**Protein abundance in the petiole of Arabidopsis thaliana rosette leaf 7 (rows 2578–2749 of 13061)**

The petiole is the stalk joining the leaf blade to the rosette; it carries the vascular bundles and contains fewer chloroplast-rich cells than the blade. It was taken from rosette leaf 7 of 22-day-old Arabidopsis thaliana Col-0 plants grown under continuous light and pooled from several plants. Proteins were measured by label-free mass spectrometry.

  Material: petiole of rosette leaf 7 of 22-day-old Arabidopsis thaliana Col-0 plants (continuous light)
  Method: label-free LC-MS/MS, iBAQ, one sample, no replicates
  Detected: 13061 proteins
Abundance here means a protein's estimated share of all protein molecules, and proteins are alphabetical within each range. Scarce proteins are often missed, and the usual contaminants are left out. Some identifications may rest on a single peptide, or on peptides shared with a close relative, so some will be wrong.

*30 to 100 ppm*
  AAE15 Long-chain-fatty-acid--[acyl-carrier-protein] ligase AEE15, chloroplastic
  ABCC14 ABC transporter C family member 14
  AGD8 Probable ADP-ribosylation factor GTPase-activating protein AGD8
  AK1 Aspartokinase 1, chloroplastic
  AK2 Aspartokinase 2, chloroplastic
  APL2 Glucose-1-phosphate adenylyltransferase large subunit 2, chloroplastic
  ARA1 L-arabinokinase
  ARAC5 Rac-like GTP-binding protein ARAC5
  At1g02150 Pentatricopeptide repeat-containing protein At1g02150
  At1g02816 Uncharacterized protein
  At1g04350 1-aminocyclopropane-1-carboxylate oxidase homolog 6
  At1g09870 Multiple inositol polyphosphate phosphatase 1
  At1g13570 F-box/FBD/LRR-repeat protein At1g13570
  At1g21065 Uncharacterized protein At1g21065
  At1g21900 Transmembrane emp24 domain-containing protein p24delta5
  At1g23440 (thale cress) hypothetical protein
  At1g30910 MOSC domain-containing protein
  At1g50450 Saccharopine dehydrogenase NADP binding domain-containing protein
  At1g51160 Trafficking protein particle complex subunit
  At1g55160 WAS/WASL-interacting family protein
  At1g60070 AP-1 complex subunit gamma-2
  At1g67680 Signal recognition particle subunit SRP72
  At1g70650 Uncharacterized protein
  At1g72640 At1g72640
  At1g80030 AT1G80030 protein
  At2g16660 (thale cress) hypothetical protein
  At2g22795 Uncharacterized protein
  At2g25670 (thale cress) hypothetical protein
  At2g27290 At2g27290
  At2g34200 Uncharacterized protein At2g34200
  At2g40730 CTEXP
  At2g41050 PQ-loop repeat family protein / transmembrane family protein
  At2g44360 Ecotropic viral integration site protein
  At2g44760 Dihydroorotate dehydrogenase (DUF3598)
  At2g47380 Probable cytochrome c oxidase subunit 5C-1
  AT2G47960
  At3g02900 Low-density receptor-like protein
  At3g03070 NADH dehydrogenase [ubiquinone] iron-sulfur protein 6, mitochondrial
  At4g09620 Uncharacterized protein At4g09620
  At4g19880 Uncharacterized protein At4g19880
  At4g27585 Band 7 domain-containing protein
  At4g28706 PfkB-like carbohydrate kinase family protein
  At4g29590 S-adenosyl-L-methionine-dependent methyltransferases superfamily protein
  At5g10460 At5g10460
  At5g10730 NAD(P)-binding domain-containing protein
  At5g15320 ATP synthase E chain
  At5g20140 (thale cress) hypothetical protein
  At5g20660 Zn-dependent exopeptidases superfamily protein
  At5g22880 Histone H2B.10
  At5g23920 DUF7733 domain-containing protein
  At5g27390 PsbP C-terminal domain-containing protein
  At5g27430 Signal peptidase complex subunit 3B
  At5g38520 AB hydrolase-1 domain-containing protein
  At5g57460 AT5G57460 protein
  AT5G57860
  AT5G63620
  AT5G65760
  At5g66470 GTPase ERA-like, chloroplastic
  ATTI3 Defensin-like protein 194
  AXY4 Xyloglucan O-acetyltransferase 1
  B''GAMMA Probable serine/threonine protein phosphatase 2A regulatory subunit B''gamma
  BETAA-AD Beta-adaptin-like protein A
  BGAL6 Beta-galactosidase 6
  BGAL8 Beta-galactosidase 8
  BRR2A DExH-box ATP-dependent RNA helicase DExH12
  BSK1 Serine/threonine-protein kinase BSK1
  BSL2 Serine/threonine-protein phosphatase BSL2
  CAND7 Protein CANDIDATE G-PROTEIN COUPLED RECEPTOR 7
  CARK1 Receptor-like cytoplasmic kinase 1
  CAT1 Catalase-1
  CESA3 Cellulose synthase A catalytic subunit 3 [UDP-forming]
  CLMP1 Protein CLMP1
  CLO 110 kDa U5 small nuclear ribonucleoprotein component CLO
  CLPR2 ATP-dependent Clp protease proteolytic subunit-related protein 2, chloroplastic
  CML12 Calmodulin-like protein 12
  CML20 Probable calcium-binding protein CML20
  CPK5 Calcium-dependent protein kinase 5
  CRRSP55 Cysteine-rich repeat secretory protein 55
  CSN8 COP9 signalosome complex subunit 8
  CYP71B6 Cytochrome P450 71B6
  DIR14 Dirigent protein 14
  DRP3B Dynamin-related protein 3B
  DXS 1-deoxy-D-xylulose-5-phosphate synthase, chloroplastic
  EDS1 Protein EDS1
  FAAH Fatty acid amide hydrolase
  FAX2 Protein FATTY ACID EXPORT 2, chloroplastic
  FKFBP 6-phosphofructo-2-kinase/fructose-2,6-bisphosphatase
  FLA15 Fasciclin-like arabinogalactan protein 15
  FOLD4 Bifunctional protein FolD 4, chloroplastic
  FTSH8 ATP-dependent zinc metalloprotease FTSH 8, chloroplastic
  FUC95A Alpha-L-fucosidase 2
  G6PD2 Glucose-6-phosphate 1-dehydrogenase 2, chloroplastic
  GAMMA-ADR AP-1 complex subunit gamma-1
  GHS1
  GRF5 14-3-3-like protein GF14 upsilon
  GRXS15 Monothiol glutaredoxin-S15, mitochondrial
  HEMA1 Glutamyl-tRNA reductase 1, chloroplastic
  HISN3 1-(5-phosphoribosyl)-5-[(5-phosphoribosylamino)methylideneamino] imidazole-4-carboxamide isomerase HISN3, chloroplastic
  HMT-2 Homocysteine S-methyltransferase 2
  HPCA1 Leucine-rich repeat receptor protein kinase HPCA1
  IAN9 Immune-associated nucleotide-binding protein 9
  IPP2 Isopentenyl-diphosphate Delta-isomerase II, chloroplastic
  ISCA Iron-sulfur assembly protein IscA, chloroplastic
  ITPK1 Inositol-tetrakisphosphate 1-kinase 1
  JAL34 Jacalin-related lectin 34
  KIN14A Kinesin-like protein KIN-14A
  LDOX Leucoanthocyanidin dioxygenase
  LECRK41 L-type lectin-domain containing receptor kinase IV.1
  LSH6 Protein LIGHT-DEPENDENT SHORT HYPOCOTYLS 6
  LSMT-L [Fructose-bisphosphate aldolase]-lysine N-methyltransferase, chloroplastic
  MAP1D Methionine aminopeptidase 1D, chloroplastic/mitochondrial
  MBD11 Methyl-CpG-binding domain-containing protein 11
  MORF5 Multiple organellar RNA editing factor 5, chloroplastic/mitochondrial
  MPC3 Mitochondrial pyruvate carrier 3
  MTN1 5'-methylthioadenosine nucleosidase
  MVP1 Inactive GDSL esterase/lipase-like protein 25
  NFYB2 Nuclear transcription factor Y subunit B-2
  NHL10 NDR1/HIN1-like protein 10
  NIFU4 NifU-like protein 4, mitochondrial
  NIP1-1 Aquaporin NIP1-1
  NPF1.2 Protein NRT1/ PTR FAMILY 1.2
  NRPB3 DNA-directed RNA polymerases II, IV and V subunit 3
  NTF2 Nuclear transport factor 2
  NUCL2 Nucleolin 2
  OEP37 Outer envelope pore protein 37, chloroplastic
  P4H10 Probable prolyl 4-hydroxylase 10
  PANK2 Pantothenate kinase 2
  PAO Pheophorbide a oxygenase, chloroplastic
  PDK [Pyruvate dehydrogenase (acetyl-transferring)] kinase, mitochondrial
  PEX14 Peroxisomal membrane protein PEX14
  PEX22 Peroxisome biogenesis protein 22
  PEX7 Peroxisome biogenesis protein 7
  PFK1 ATP-dependent 6-phosphofructokinase 1
  PIP Proline iminopeptidase
  PLSP1 Chloroplast processing peptidase
  PNSB5 Photosynthetic NDH subunit of subcomplex B 5, chloroplastic
  PNSL3 Photosynthetic NDH subunit of lumenal location 3, chloroplastic
  PP2AB1 Serine/threonine protein phosphatase 2A 55 kDa regulatory subunit B alpha isoform
  PRMT11 Protein arginine N-methyltransferase 1.1
  PSRP5 Large ribosomal subunit protein cL37
  PTAC5 Protein disulfide isomerase pTAC5, chloroplastic
  PU1 Pullulanase 1, chloroplastic
  PUMP5 Mitochondrial uncoupling protein 5
  RH6 DEAD-box ATP-dependent RNA helicase 6
  RIBA1 Bifunctional riboflavin biosynthesis protein RIBA 1, chloroplastic
  RNU1 U1 small nuclear ribonucleoprotein 70 kDa
  RPL35 Large ribosomal subunit protein bL35c
  RPL9D Large ribosomal subunit protein uL6x
  RPS29A Small ribosomal subunit protein uS14z/uS14y/uS14x
  SAD2 Importin beta-like SAD2
  SAP130A
  SCPL29 Serine carboxypeptidase-like 29
  SEC23B Protein transport protein SEC23 B
  SH3P2 SH3 domain-containing protein 2
  SMB
  SR1IP1 BTB/POZ domain-containing protein SR1IP1
  TIC100 Protein TIC 100
  TIC214 Protein TIC 214
  TIM23-2 Mitochondrial import inner membrane translocase subunit TIM23-2
  TKL-2 Transketolase-2, chloroplastic
  TMN2 Transmembrane 9 superfamily member 2
  TPLATE Protein TPLATE
  TPR3
  TRPA1 Tryptophan synthase alpha chain
  TSBtype2
  UBC27 Ubiquitin-conjugating enzyme E2 27
  UFD1
  UGT71B7 UDP-glycosyltransferase 71B7
  VCS Enhancer of mRNA-decapping protein 4
  WDL5 Protein WVD2-like 5
  XPO1 Protein EXPORTIN 1A
  XXT2 Xyloglucan 6-xylosyltransferase 2